# Extracellular metabolite changes during 96 h fermentation of cow milk by Lactococcus lactis kefir isolates

Cow milk was inoculated with Lactococcus lactis strains isolated from kefir grains and sampled right after inoculation and after 96 h at 30 °C without shaking. L. lactis is a lactic acid bacterium that ferments milk sugar to lactate and depends on breaking down casein for much of its amino acid supply. Metabolites were measured by flow-injection mass spectrometry in negative mode, with annotation by accurate mass only.

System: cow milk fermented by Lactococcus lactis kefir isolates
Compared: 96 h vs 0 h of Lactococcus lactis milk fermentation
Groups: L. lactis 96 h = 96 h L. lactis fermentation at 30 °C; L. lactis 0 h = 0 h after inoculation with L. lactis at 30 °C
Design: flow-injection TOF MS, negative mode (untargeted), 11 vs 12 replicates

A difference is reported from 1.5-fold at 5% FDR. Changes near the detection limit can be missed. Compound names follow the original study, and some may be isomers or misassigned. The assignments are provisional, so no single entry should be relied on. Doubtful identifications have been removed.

Of 38 compounds compared, 5 were higher and 8 lower in “L. lactis 96 h” than in “L. lactis 0 h”.

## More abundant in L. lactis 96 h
compound	fold_change	replicates_agreeing
Proline	2.9×	11/11
Aspartic acid	2.5×	11/11
Succinic acid	2×	11/11
Phenylalanine	1.9×	8/11
2-Isopropylmalic acid	1.6×	9/11

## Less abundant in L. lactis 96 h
molecule	fold_change	replicates_agreeing
Hippuric acid	160×	11/11
Lysine	3.3×	11/11
Arginine	2.5×	11/11
Caprylic acid	1.9×	11/11
Leucine	1.8×	11/11
Riboflavin	1.7×	11/11
Glutamine	1.6×	11/11
Inosine	1.5×	11/11

Hippuric acid falls most steeply, consistent with the known hydrolysis of milk hippurate by lactic acid bacteria. Lysine, arginine, leucine and glutamine decline while proline and aspartic acid rise, a pattern that fits consumption of free amino acids alongside release from casein. The replicates are four separately grown L. lactis isolates, each sampled about three times, so they are not fully independent and strain-specific differences are averaged out.